Cer 18:0;O3/24:0;O

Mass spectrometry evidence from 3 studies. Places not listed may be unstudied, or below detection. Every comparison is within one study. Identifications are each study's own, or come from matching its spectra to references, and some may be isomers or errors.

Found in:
root (Arabidopsis thaliana); 2 studies
seed (Chenopodium album); 1 study
seed (Chenopodium formosanum); 1 study
seed (Chenopodium quinoa); 1 study

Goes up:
roots of 14-day-old Arabidopsis thaliana seedlings grown in vitro | tunicamycin (100 ng/ml) vs DMSO, ire1a ire1b double mutant | 1.5x (n=6)